PE P-18:1_18:1

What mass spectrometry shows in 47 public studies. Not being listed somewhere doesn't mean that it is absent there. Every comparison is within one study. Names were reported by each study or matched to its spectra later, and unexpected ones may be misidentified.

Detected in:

liver (Mus musculus)  3 studies
brain (Mus musculus)  3 studies
blood plasma (Homo sapiens)  2 studies
blood serum (Homo sapiens)  2 studies
colon (Mus musculus)  2 studies
HCT116 cells (Homo sapiens)  1 study
nasal lavage fluid (Homo sapiens)  1 study
iPSC-derived brain organoids (Homo sapiens)  1 study
A549 cells (Homo sapiens)  1 study
left atrial appendage (Homo sapiens)  1 study
tear fluid (Homo sapiens)  1 study
786-O xenograft tumor (Homo sapiens with Mus musculus)  1 study
SH-SY5Y cells (Homo sapiens)  1 study
bronchial epithelial lining fluid (Homo sapiens)  1 study
sputum (Homo sapiens)  1 study
saliva (Homo sapiens)  1 study
urine (Homo sapiens)  1 study
meningioma (Homo sapiens)  1 study
MRC-5 cells (Homo sapiens)  1 study
MRC-5 cells (Homo sapiens with Human betaherpesvirus 5)  1 study
OVCAR-8 cells (Homo sapiens)  1 study
786-O cells (Homo sapiens)  1 study
cerebral cortex (Homo sapiens)  1 study
corpus callosum (Homo sapiens)  1 study
gastrocnemius muscle (Mus musculus)  1 study
striatum (Mus musculus)  1 study
blood serum (Mus musculus)  1 study
spleen B cells (Mus musculus)  1 study
skin (Mus musculus)  1 study
C2C12 cells (Mus musculus)  1 study
lens fiber cells (Mus musculus)  1 study
epididymal white adipose tissue (Mus musculus)  1 study
skeletal muscle (Mus musculus)  1 study
visceral white adipose tissue (Mus musculus)  1 study
kidney (Mus musculus)  1 study
heart (Mus musculus)  1 study
cerebral cortex (Mus musculus)  1 study
macrophages (Mus musculus)  1 study
retina (Mus musculus)  1 study
skeletal muscle satellite cells (Ovis aries)  1 study
rumen contents (Ovis aries)  1 study
blood serum (Sus scrofa)  1 study
backfat (Sus scrofa)  1 study
placenta (Sus scrofa)  1 study
liver (Sus scrofa)  1 study
blubber (Tursiops truncatus)  1 study

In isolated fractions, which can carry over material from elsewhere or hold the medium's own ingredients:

U251 cells, Golgi apparatus (Homo sapiens)  1 study
U251 cells, endoplasmic reticulum (Homo sapiens)  1 study
brain, Golgi apparatus (Homo sapiens)  1 study

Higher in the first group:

Newcastle disease virus infection (MOI 3, 24 h) vs mock [human A549 lung carcinoma cells]: 1.5× (n=5)
high-fat diet vs normal control chow [kidneys of 8-month-old female C57BL/6J mice]: 1.6× (n=3)
MMD knockout vs non-targeting control [human OVCAR-8 ovarian carcinoma cells]: 1.9× (n=3)
oxygen-induced retinopathy vs normal development, postnatal day 15 [retinas of C57BL/6J mouse pups]: 1.6× (n=6)
oxygen-induced retinopathy vs normal development, postnatal day 17 [retinas of C57BL/6J mouse pups]: 1.5× (n=6)
insulin adipogenic induction vs uninduced [cultured skeletal muscle satellite cells isolated from longissimus dorsi of 1-day-old Hu sheep]: 2.8× (n=6)

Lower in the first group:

30% DDGS diet vs control diet [backfat of finishing pigs]: 1.8× (n=6)
grade III (anaplastic) vs grade I (benign) meningioma [human meningioma tumour tissue]: 1.6× (n=6)
PEX3 knockout vs non-targeting control, both uninfected [human MRC-5 lung fibroblasts]: 2.6× (n=3)
PEX3 knockout vs non-targeting control, both HCMV-infected [human MRC-5 lung fibroblasts]: 2.4× (n=3)

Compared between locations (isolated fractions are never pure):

endoplasmic reticulum vs Golgi apparatus, IDH1 wild-type cells [Homo sapiens U251 cells]: 1.9× lower (n=3)